# TG 18:1_38:2

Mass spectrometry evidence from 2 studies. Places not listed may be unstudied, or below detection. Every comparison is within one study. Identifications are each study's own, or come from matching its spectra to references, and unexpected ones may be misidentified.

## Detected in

breast cancer cell lines (Homo sapiens); 1 study
EO771 cells (Mus musculus); 1 study

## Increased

palmitoleic acid (5 µM, 2 days) vs DMSO, in mouse EO771 breast cancer cells: 2.3-fold (n=3)